**Named metabolites in roots of vegetative Peucedanum praeruptorum**

The root of Peucedanum praeruptorum, an Apiaceae herb, is a traditional Chinese medicine valued for its coumarins, including simple coumarins, furanocoumarins and the pyranocoumarin praeruptorins. Roots of garden-grown plants at the vegetative stage were extracted in methanol and analysed by untargeted liquid chromatography–mass spectrometry in positive ion mode. Compounds were named by spectral library matching, and signal intensity depends on how well each compound ionizes as well as on its amount.

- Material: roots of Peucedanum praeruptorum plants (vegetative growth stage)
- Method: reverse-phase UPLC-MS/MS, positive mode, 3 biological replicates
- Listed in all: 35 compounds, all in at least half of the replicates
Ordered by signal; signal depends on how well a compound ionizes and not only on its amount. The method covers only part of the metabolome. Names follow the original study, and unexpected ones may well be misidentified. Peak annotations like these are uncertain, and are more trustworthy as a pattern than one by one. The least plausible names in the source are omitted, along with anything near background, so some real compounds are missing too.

- Adenosine
- Pro-Leu
- Xanthotoxol
- Pipecolic acid
- Isoleucine
- Adenine
- Glucose 1-phosphate
- Guanine
- Arginine
- Methionine
- Deoxyadenosine
- Marmesin
- Esculetin
- Val-Pro
- Psoralen
- Glutathione disulfide
- Histidine
- 2-Aminoadipic acid
- 5'-Methylthioadenosine
- Trigonelline
- Columbianetin
- AMP
- Inosine
- 3,4-Dihydroxybenzaldehyde
- Syringic acid
- Sinapic acid
- Ferulic acid
- Rutin
- Spermidine
- FMN
- Thymidine
- 7-Demethylsuberosin
- alpha-Linolenic acid
- Skimmin
- Isoquercitrin

Alongside nucleosides, amino acids and dipeptides, the list includes several coumarins: esculetin and the umbelliferone-derived xanthotoxol, marmesin, psoralen, columbianetin, 7-demethylsuberosin and skimmin. Adenosine gives by far the strongest signal.